Title: dGTP

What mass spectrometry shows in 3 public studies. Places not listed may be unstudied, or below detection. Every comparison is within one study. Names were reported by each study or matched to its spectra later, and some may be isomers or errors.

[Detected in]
H1792 cells (Homo sapiens); 1 study
HEK293T cells (Homo sapiens); 1 study
cultured cells (Salmonella enterica); 1 study